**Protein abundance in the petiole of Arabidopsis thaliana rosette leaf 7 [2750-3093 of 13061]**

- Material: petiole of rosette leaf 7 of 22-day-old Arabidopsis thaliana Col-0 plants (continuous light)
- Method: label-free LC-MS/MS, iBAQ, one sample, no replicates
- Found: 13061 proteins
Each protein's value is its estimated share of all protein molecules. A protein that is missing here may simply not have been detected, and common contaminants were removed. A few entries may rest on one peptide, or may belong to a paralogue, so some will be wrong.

- At5g48020, 2-oxoglutarate (2OG) and Fe(II)-dependent oxygenase superfamily protein	40 ppm
- RAE1, Protein RAE1	40 ppm
- GAUT1, Polygalacturonate 4-alpha-galacturonosyltransferase	40 ppm
- At5g64030, Probable methyltransferase PMT26	40 ppm
- PGRL1B, PGR5-like protein 1B, chloroplastic	40 ppm
- PHT2-1, Inorganic phosphate transporter 2-1, chloroplastic	40 ppm
- At5g64380, fructose-bisphosphatase	40 ppm
- CAND1, Cullin-associated NEDD8-dissociated protein 1	40 ppm
- At3g60810, (thale cress) hypothetical protein	40 ppm
- RPL35AB, Large ribosomal subunit protein eL33z	40 ppm
- GNAT7, GCN5-related N-acetyltransferase 7, chloroplastic	40 ppm
- MPPalpha2, Probable mitochondrial-processing peptidase subunit alpha-2, chloroplastic/mitochondrial	40 ppm
- RIN1, RuvB-like protein 1	40 ppm
- ARP2, Large ribosomal subunit protein uL3y	40 ppm
- TIC56, Protein TIC 56, chloroplastic	40 ppm
- At3g05280, Protein YIP	40 ppm
- DMP2, Protein DMP2	40 ppm
- At1g69030, BSD domain-containing protein	40 ppm
- AT2G32090	40 ppm
- At1g28680, (thale cress) hypothetical protein	40 ppm
- DABB1, Stress-response A/B barrel domain-containing protein DABB1	40 ppm
- CRR6, Protein CHLORORESPIRATORY REDUCTION 6, chloroplastic	40 ppm
- ZFN1, Zinc finger CCCH domain-containing protein 33	40 ppm
- At3g04480, Diphthine--ammonia ligase	40 ppm
- At4g24330, At4g24330	40 ppm
- At4g38225, Glycerol kinase	40 ppm
- PDIL2-2, Protein disulfide-isomerase like 2-2	40 ppm
- Z-ISO, 15-cis-zeta-carotene isomerase, chloroplastic	40 ppm
- At5g59250, D-xylose-proton symporter-like 3, chloroplastic	40 ppm
- At5g18400, Anamorsin homolog	40 ppm
- P67, Pentatricopeptide repeat-containing protein At4g16390, chloroplastic	39 ppm
- At5g03345, Membrane magnesium transporter	39 ppm
- At1g36730, Probable eukaryotic translation initiation factor 5-1	39 ppm
- RBG3, Glycine-rich RNA-binding protein 3, mitochondrial	39 ppm
- At1g66680, AR401	39 ppm
- At1g28350, Tyrosine--tRNA ligase 2, cytoplasmic	39 ppm
- At4g34150, At4g34150	39 ppm
- KING1, SNF1-related protein kinase regulatory subunit gamma-1	39 ppm
- IGMT5, Indole glucosinolate O-methyltransferase 5	39 ppm
- UBC3, Ubiquitin-conjugating enzyme E2 3	39 ppm
- At5g55610, Isopentenyl-diphosphate delta-isomerase	39 ppm
- CYCLASE2, Cyclase-like protein 2	39 ppm
- GLU2, Ferredoxin-dependent glutamate synthase 2, chloroplastic	39 ppm
- At3g19990, Uncharacterized protein At3g19990	39 ppm
- At3g27500, Cysteine/Histidine-rich C1 domain family protein	39 ppm
- URH1, Uridine nucleosidase 1	39 ppm
- At3g04780, PITH domain-containing protein At3g04780	39 ppm
- PABN1, Polyadenylate-binding protein 1	39 ppm
- At3g02880, Probable inactive receptor kinase At3g02880	39 ppm
- At4g14100, Uncharacterized protein At4g14100	39 ppm
- TYRAAT2, Arogenate dehydrogenase 2, chloroplastic	39 ppm
- GPP1, (DL)-glycerol-3-phosphatase 1, mitochondrial	39 ppm
- UBA2C, UBP1-associated protein 2C	39 ppm
- LSM6A, Sm-like protein LSM6A	39 ppm
- PGDH3, D-3-phosphoglycerate dehydrogenase 3, chloroplastic	39 ppm
- At4g24930, Thylakoid lumenal 17.9 kDa protein, chloroplastic	39 ppm
- PSD3, Phosphatidylserine decarboxylase proenzyme 3	39 ppm
- ASD1, Alpha-L-arabinofuranosidase 1	39 ppm
- RS41, Serine/arginine-rich splicing factor RS41	39 ppm
- At5g01010, Uncharacterized protein At5g01010	39 ppm
- PFD5, Prefoldin subunit 5	39 ppm
- At3g07090, AT3G07090 protein	39 ppm
- PRMT10, Protein arginine N-methyltransferase PRMT10	38 ppm
- BCCP2, Biotin carboxyl carrier protein of acetyl-CoA carboxylase 2, chloroplastic	38 ppm
- CWINV1, Beta-fructofuranosidase, insoluble isoenzyme CWINV1	38 ppm
- RPS31, Small ribosomal subunit protein bTHXc	38 ppm
- HCF173, Protein HIGH CHLOROPHYLL FLUORESCENCE PHENOTYPE 173, chloroplastic	38 ppm
- SKL2, Probable inactive shikimate kinase like 2, chloroplastic	38 ppm
- PH1, Pleckstrin homology domain-containing protein 1	38 ppm
- At4g03020, Transducin family protein	38 ppm
- APS3, ATP-sulfurylase 3, chloroplastic	38 ppm
- SNAT2, GCN5-related N-acetyltransferase 1, chloroplastic	38 ppm
- HIPP26, Heavy metal-associated isoprenylated plant protein 26	38 ppm
- MKK1, Mitogen-activated protein kinase kinase 1	38 ppm
- NHL1, NDR1/HIN1-like protein 1	38 ppm
- SIRB, Sirohydrochlorin ferrochelatase, chloroplastic	38 ppm
- At4g31140, Glucan endo-1,3-beta-glucosidase 5	38 ppm
- SYP132, Syntaxin-132	38 ppm
- SYT5, Synaptotagmin-5	38 ppm
- RPP1A, Large ribosomal subunit protein P1w	38 ppm
- At1g06550, 3-hydroxyisobutyryl-CoA hydrolase-like protein 5	38 ppm
- CKS2, Cyclin-dependent kinases regulatory subunit 2	38 ppm
- EIF2A, Eukaryotic translation initiation factor 2 subunit alpha	38 ppm
- RABB1B, Ras-related protein RABB1b	38 ppm
- AMPD, AMP deaminase	38 ppm
- MAP70.1, Microtubule-associated protein 70-1	38 ppm
- FTIP4, FT-interacting protein 4	38 ppm
- At1g61730, Probable transcription factor At1g61730	38 ppm
- BSL1, Serine/threonine-protein phosphatase BSL1	38 ppm
- AT5G11720	38 ppm
- AP17, AP-2 complex subunit sigma	38 ppm
- YBEY, Endoribonuclease YBEY, chloroplastic	38 ppm
- RABG3C, Ras-related protein RABG3c	38 ppm
- TH1, Thiamine biosynthetic bifunctional enzyme TH1, chloroplastic	38 ppm
- HDT1, Histone deacetylase HDT1	38 ppm
- APR2, 5'-adenylylsulfate reductase 2, chloroplastic	38 ppm
- RNP1, Heterogeneous nuclear ribonucleoprotein 1	38 ppm
- FTRA1, Ferredoxin-thioredoxin reductase subunit A1, chloroplastic	38 ppm
- EULS3, Ricin B-like lectin EULS3	38 ppm
- At1g65010, Putative WEB family protein At1g65010, chloroplastic	38 ppm
- KAT1, 3-ketoacyl-CoA thiolase 1, peroxisomal	37 ppm
- At1g70570, Anthranilate phosphoribosyltransferase	37 ppm
- ASA2, Anthranilate synthase alpha subunit 2, chloroplastic	37 ppm
- AGD5, ADP-ribosylation factor GTPase-activating protein AGD5	37 ppm
- At4g13350, Uncharacterized protein AT4g13350	37 ppm
- RBSK, Ribokinase	37 ppm
- PUR7, Phosphoribosylaminoimidazole-succinocarboxamide synthase, chloroplastic	37 ppm
- ILA, Protein ILITYHIA	37 ppm
- DJA6, Chaperone protein dnaJ A6, chloroplastic	37 ppm
- At1g31550, GDSL esterase/lipase At1g31550	37 ppm
- NRPB11, DNA-directed RNA polymerases II, IV and V subunit 11	37 ppm
- RAB28, Late embryogenesis abundant protein 31	37 ppm
- At5g16730, WEB family protein At5g16730, chloroplastic	37 ppm
- PNSL2, Photosynthetic NDH subunit of lumenal location 2, chloroplastic	37 ppm
- PRS5, Ribose-phosphate pyrophosphokinase 5, chloroplastic	37 ppm
- DCI1, Delta(3,5)-Delta(2,4)-dienoyl-CoA isomerase, peroxisomal	37 ppm
- RBCX2, Chaperonin-like RbcX protein 2, chloroplastic	37 ppm
- U2AF65A, Splicing factor U2af large subunit A	37 ppm
- ACC1, Acetyl-CoA carboxylase 1	37 ppm
- GLCAK1, Glucuronokinase 1	37 ppm
- At3g21140, Pyridoxamine 5'-phosphate oxidase family protein	37 ppm
- At5g47570, NADH dehydrogenase [ubiquinone] 1 beta subcomplex subunit 8, mitochondrial	37 ppm
- At4g34480, Glucan endo-1,3-beta-glucosidase 7	37 ppm
- ALY3, THO complex subunit 4C	37 ppm
- RLP51, Receptor-like protein 51	37 ppm
- sks17	37 ppm
- At1g04850, UBA domain-containing protein	37 ppm
- At4g12590, ER membrane protein complex subunit 3	37 ppm
- CTF2B	37 ppm
- EXLA1, Expansin-like A1	37 ppm
- ECT2, YTH domain-containing protein ECT2	37 ppm
- CLC-A, Chloride channel protein CLC-a	37 ppm
- RPP0C, Large ribosomal subunit protein uL10x	37 ppm
- FC2, Ferrochelatase-2, chloroplastic	37 ppm
- LPR2, Multicopper oxidase LPR2	37 ppm
- At4g34215, Probable carbohydrate esterase At4g34215	37 ppm
- PERK1, Proline-rich receptor-like protein kinase PERK1	37 ppm
- At1g51730, Ubiquitin-conjugating enzyme family protein	37 ppm
- RRA3, Arabinosyltransferase RRA3	36 ppm
- HON4	36 ppm
- MOCS2, Molybdopterin synthase catalytic subunit	36 ppm
- At3g09580, (thale cress) hypothetical protein	36 ppm
- GASA7, Gibberellin-regulated protein 7	36 ppm
- At3g07300, Translation initiation factor eIF2B subunit beta	36 ppm
- BGAL9, Beta-galactosidase 9	36 ppm
- PYRD, Dihydroorotate dehydrogenase (quinone), mitochondrial	36 ppm
- NDC1, Alternative NAD(P)H-ubiquinone oxidoreductase C1, chloroplastic/mitochondrial	36 ppm
- At5g04420, Acyl-CoA-binding domain-containing protein	36 ppm
- At1g06900, Nardilysin-like	36 ppm
- At2g30170, Probable protein phosphatase 2C 26	36 ppm
- NUP62, Nuclear pore complex protein NUP62	36 ppm
- AIG2C, Protein AIG2 C	36 ppm
- NCER2, Neutral ceramidase 2	36 ppm
- rpoB, DNA-directed RNA polymerase subunit beta	36 ppm
- At1g61900, Uncharacterized GPI-anchored protein At1g61900	36 ppm
- TTL, Uric acid degradation bifunctional protein TTL	36 ppm
- ETFA, Electron transfer flavoprotein subunit alpha, mitochondrial	36 ppm
- FLN2, Fructokinase-like 2, chloroplastic	36 ppm
- GMII, Alpha-mannosidase 2	36 ppm
- ISA3, Isoamylase 3, chloroplastic	36 ppm
- At5g15910, NAD(P)-binding Rossmann-fold superfamily protein	36 ppm
- CHLG, Chlorophyll synthase, chloroplastic	36 ppm
- AAE1, Butanoate--CoA ligase AAE1	36 ppm
- At3g20680, (thale cress) hypothetical protein	36 ppm
- At5g07340, Calnexin homolog 2	36 ppm
- PDF1A, Peptide deformylase 1A, chloroplastic/mitochondrial	36 ppm
- At1g69510, cAMP-regulated phosphoprotein 19-related protein	36 ppm
- At4g18930, Cyclic phosphodiesterase	36 ppm
- At3g07568, (thale cress) hypothetical protein	36 ppm
- At1g79720, (thale cress) hypothetical protein	36 ppm
- DHDPS2, 4-hydroxy-tetrahydrodipicolinate synthase 2, chloroplastic	36 ppm
- SAC6, Phosphoinositide phosphatase SAC6	36 ppm
- At3g56290, GATA-type transcription activator N-terminal domain-containing protein	36 ppm
- At1g78490, CYP708A3	36 ppm
- At1g58270, Expressed protein	36 ppm
- SAMC1, S-adenosylmethionine carrier 1, chloroplastic/mitochondrial	36 ppm
- CYP51G1, Sterol 14-demethylase	36 ppm
- At1g08370, mRNA-decapping enzyme-like protein	36 ppm
- EPSIN2, Clathrin interactor EPSIN 2	35 ppm
- RABF2B, Ras-related protein RABF2b	35 ppm
- HIPP27, Heavy metal-associated isoprenylated plant protein 27	35 ppm
- VTE4, Tocopherol O-methyltransferase, chloroplastic	35 ppm
- NAPRT1, Nicotinate phosphoribosyltransferase 1	35 ppm
- RGGA, RGG repeats nuclear RNA binding protein A	35 ppm
- COB, Protein COBRA	35 ppm
- At5g07830, Heparanase-like protein 1	35 ppm
- MDAR3, Monodehydroascorbate reductase 3	35 ppm
- SPPA, Serine protease SPPA, chloroplastic	35 ppm
- At3g56060, Glucose-methanol-choline oxidoreductase N-terminal domain-containing protein	35 ppm
- ND1, NADH-ubiquinone oxidoreductase chain 1	35 ppm
- GAUT8, Galacturonosyltransferase 8	35 ppm
- EBM, Mannosylglycoprotein endo-beta-mannosidase	35 ppm
- PIRL9, Plant intracellular Ras-group-related LRR protein 9	35 ppm
- SEC8, Exocyst complex component SEC8	35 ppm
- PTI12, PTI1-like tyrosine-protein kinase 2	35 ppm
- RBP47B, Polyadenylate-binding protein RBP47B	35 ppm
- S-ACP-DES5, Stearoyl-[acyl-carrier-protein] 9-desaturase 5, chloroplastic	35 ppm
- At1g80500, Trafficking protein particle complex subunit 2	35 ppm
- CURT1D, Protein CURVATURE THYLAKOID 1D, chloroplastic	35 ppm
- GGP3, Gamma-glutamyl peptidase 3	35 ppm
- ABCB28, ABC transporter B family member 28	35 ppm
- At2g35605, (thale cress) hypothetical protein	35 ppm
- GNA1, Glucosamine 6-phosphate N-acetyltransferase	35 ppm
- At5g58090, Glucan endo-1,3-beta-glucosidase 6	35 ppm
- At1g26520, CobW C-terminal domain-containing protein	35 ppm
- PTAC14, Protein PLASTID TRANSCRIPTIONALLY ACTIVE 14	35 ppm
- At5g11330, FAD-binding domain-containing protein	35 ppm
- STN8, Serine/threonine-protein kinase STN8, chloroplastic	35 ppm
- At1g65230, Transmembrane protein, putative (DUF2358)	35 ppm
- At5g13140, Pollen Ole e 1 allergen and extensin family protein	35 ppm
- At5g20160, H/ACA ribonucleoprotein complex subunit 2	35 ppm
- AGO4, Protein argonaute 4	35 ppm
- NSI, GCN5-related N-acetyltransferase 2, chloroplastic	35 ppm
- DUT, Deoxyuridine 5'-triphosphate nucleotidohydrolase	35 ppm
- At1g44820, At1g44820	35 ppm
- VPS11, Vacuolar protein-sorting-associated protein 11 homolog	35 ppm
- At1g79990, Coatomer subunit beta'-1	35 ppm
- At4g13720, Inosine triphosphate pyrophosphatase	35 ppm
- At1g65985, Uncharacterized protein At1g65985	35 ppm
- CSY3, Citrate synthase 3, peroxisomal	35 ppm
- ACP1, Acyl carrier protein 1, chloroplastic	35 ppm
- UGT85A2, UDP-glycosyltransferase 85A2	35 ppm
- XXT5, Probable xyloglucan 6-xylosyltransferase 5	35 ppm
- At1g64500, F1N19.7	35 ppm
- CFIS2, Pre-mRNA cleavage factor Im 25 kDa subunit 2	35 ppm
- At2g33410, RRM domain-containing protein	35 ppm
- At4g28780, GDSL esterase/lipase At4g28780	35 ppm
- At1g55090, Glutamine-dependent NAD(+) synthetase	35 ppm
- At2g16940, At2g16940	34 ppm
- TIP2-2, Probable aquaporin TIP2-2	34 ppm
- At5g10780, ER membrane protein complex subunit 4	34 ppm
- RBP47C, Polyadenylate-binding protein RBP47C	34 ppm
- IVD, Isovaleryl-CoA dehydrogenase, mitochondrial	34 ppm
- At4g28300, Formin-like protein (DUF1421)	34 ppm
- FZL, Probable transmembrane GTPase FZO-like, chloroplastic	34 ppm
- RPL18AD, Large ribosomal subunit protein eL20w	34 ppm
- LIP1, Lipoyl synthase, mitochondrial	34 ppm
- PMRT15, Protein arginine N-methyltransferase 1.5	34 ppm
- ECHIA, Probable enoyl-CoA hydratase 1, peroxisomal	34 ppm
- TOPP1, Serine/threonine-protein phosphatase PP1 isozyme 1	34 ppm
- CS26, S-sulfo-L-cysteine synthase (O-acetyl-L-serine-dependent), chloroplastic	34 ppm
- CML14, Probable calcium-binding protein CML14	34 ppm
- At3g07320, glucan endo-1,3-beta-D-glucosidase	34 ppm
- LACS7, Long chain acyl-CoA synthetase 7, peroxisomal	34 ppm
- RALFL34, Protein RALF-like 34	34 ppm
- AGD9, Probable ADP-ribosylation factor GTPase-activating protein AGD9	34 ppm
- NFYC1, Nuclear transcription factor Y subunit C-1	34 ppm
- OEP80, Outer envelope protein 80, chloroplastic	34 ppm
- P58IPK, DnaJ protein P58IPK homolog	34 ppm
- PCR10, Protein PLANT CADMIUM RESISTANCE 10	34 ppm
- NUDT19, Nudix hydrolase 19, chloroplastic	34 ppm
- At2g33255, Haloacid dehalogenase-like hydrolase domain-containing protein At2g33255	34 ppm
- At5g27560, DUF1995 domain protein, putative (DUF1995)	34 ppm
- CuAOgamma2, Amine oxidase [copper-containing] gamma 2	34 ppm
- VTE6, Protein VTE6, chloroplastic	34 ppm
- CYP19-2, Peptidyl-prolyl cis-trans isomerase CYP19-2	34 ppm
- AT5G22460	34 ppm
- TIM17-2, Mitochondrial import inner membrane translocase subunit TIM17-2	34 ppm
- CIA1, Protein CIA1	34 ppm
- SCL30A, Serine/arginine-rich SC35-like splicing factor SCL30A	34 ppm
- ADT6, Arogenate dehydratase/prephenate dehydratase 6, chloroplastic	34 ppm
- TRM112A, Multifunctional methyltransferase subunit TRM112 homolog A	34 ppm
- CYP18-1, Peptidyl-prolyl cis-trans isomerase CYP18-1	34 ppm
- FDH, 3-ketoacyl-CoA synthase 10	34 ppm
- LPAT2, 1-acyl-sn-glycerol-3-phosphate acyltransferase 2	34 ppm
- At4g29700, Uncharacterized protein	34 ppm
- SSL3, Protein STRICTOSIDINE SYNTHASE-LIKE 3	34 ppm
- At5g66090, Cell wall integrity/stress response component	34 ppm
- SNX1, Sorting nexin 1	34 ppm
- At3g47000, Glycosyl hydrolase family protein	33 ppm
- At4g01700, Glycoside hydrolase family 19 catalytic domain-containing protein	33 ppm
- APT2, Adenine phosphoribosyltransferase 2	33 ppm
- At5g60460, Protein transport protein Sec61 subunit beta	33 ppm
- PDLP3, Plasmodesmata-located protein 3	33 ppm
- AT1G51805	33 ppm
- PDCB3, PLASMODESMATA CALLOSE-BINDING PROTEIN 3	33 ppm
- At4g17260, L-lactate dehydrogenase	33 ppm
- PTAC6, PLASTID TRANSCRIPTIONALLY ACTIVE protein 6, chloroplastic	33 ppm
- At1g14650, Probable splicing factor 3A subunit 1	33 ppm
- STT3B, Dolichyl-diphosphooligosaccharide--protein glycosyltransferase subunit STT3B	33 ppm
- HSP70-16, Heat shock 70 kDa protein 16	33 ppm
- PRS3, Ribose-phosphate pyrophosphokinase 3, chloroplastic	33 ppm
- At5g42570, Endoplasmic reticulum transmembrane protein	33 ppm
- LON1, Lon protease homolog 1, mitochondrial	33 ppm
- At2g19680, Copia-like retroelement pol polyprotein	33 ppm
- NUDT26, Nudix hydrolase 26, chloroplastic	33 ppm
- UGT71C5, UDP-glycosyltransferase 71C5	33 ppm
- CYB, Transmembrane emp24 domain-containing protein p24delta4	33 ppm
- CKA2, Casein kinase II subunit alpha-2	33 ppm
- IBR3, Probable acyl-CoA dehydrogenase IBR3	33 ppm
- At1g72880, AT1G72880 protein	33 ppm
- EMB2369, Leucine--tRNA ligase, chloroplastic/mitochondrial	33 ppm
- At4g33500, Probable protein phosphatase 2C 62	33 ppm
- LESV, Protein LIKE EARLY STARVATION, chloroplastic	33 ppm
- HON5	33 ppm
- UBC14, Ubiquitin-conjugating enzyme E2 14	33 ppm
- At1g27530, Ubiquitin-fold modifier-conjugating enzyme 1	33 ppm
- At1g63610, Uncharacterized protein	33 ppm
- At2g37690, phosphoribosylaminoimidazole carboxylase	33 ppm
- At2g20280, Zinc finger CCCH domain-containing protein 21	33 ppm
- At1g51060, Probable histone H2A.1	33 ppm
- PVA13, Vesicle-associated protein 1-3	33 ppm
- At5g14790, TOG domain-containing protein	33 ppm
- AT4G29520	33 ppm
- ACCT1, Acetyl-CoA acetyltransferase 1	33 ppm
- RPS26C, Small ribosomal subunit protein eS26x	33 ppm
- UAH, Ureidoglycolate hydrolase	33 ppm
- SCPL51, Serine carboxypeptidase-like 51	33 ppm
- HOZ, Non-canonical heme oxygenase HOZ, chloroplastic	33 ppm
- IMPA4, Importin subunit alpha-4	33 ppm
- AT1G64370	33 ppm
- RER2, Protein RETICULATA-RELATED 2, chloroplastic	33 ppm
- RPL17A, Large ribosomal subunit protein uL22z	33 ppm
- PLDGAMMA1, Phospholipase D gamma 1	33 ppm
- PDIL5-1, Protein disulfide-isomerase 5-1	33 ppm
- NFYC9, Nuclear transcription factor Y subunit C-9	33 ppm
- ABCB25, ABC transporter B family member 25, mitochondrial	33 ppm
- AT1G45688	33 ppm
- VPS26A, Vacuolar protein sorting-associated protein 26A	33 ppm
- PRF3, Profilin-3	33 ppm
- SUMO2, Small ubiquitin-related modifier 2	33 ppm
- PRP8A, Pre-mRNA-processing-splicing factor 8A	33 ppm
- CSN1, COP9 signalosome complex subunit 1	33 ppm
- At1g74640, Alpha/beta-Hydrolases superfamily protein	33 ppm
- At1g63290, Ribulose-phosphate 3-epimerase	33 ppm
- At5g49555, Pyridine nucleotide-disulfide oxidoreductase domain-containing protein 2	33 ppm
- CXE4, Probable carboxylesterase 4, mitochondrial	33 ppm
- At3g23325, Uncharacterized protein At3g23325	32 ppm
- At4g02860, Uncharacterized protein At4g02860	32 ppm
- CBSX1, CBS domain-containing protein CBSX1, chloroplastic	32 ppm
- At5g64250, Uncharacterized protein	32 ppm
- RPL10AC, Large ribosomal subunit protein uL1x	32 ppm
- GSTU28, Glutathione S-transferase U28	32 ppm
- BGLU16, Beta-glucosidase 16	32 ppm
- AS1, Transcription factor AS1	32 ppm
- FAHD1, Oxaloacetate tautomerase FAHD1, mitochondrial	32 ppm
- At1g76020, Thioredoxin-like fold domain-containing protein	32 ppm
- RD21B, Probable cysteine protease RD21B	32 ppm
- At3g21215, RRM domain-containing protein	32 ppm
- AT1G65190	32 ppm
- LACS3, Long chain acyl-CoA synthetase 3	32 ppm
- At5g17670, GPI inositol-deacylase	32 ppm
- At2g02050, NADH dehydrogenase [ubiquinone] 1 beta subcomplex subunit 7	32 ppm
- rpoC1, DNA-directed RNA polymerase subunit beta'	32 ppm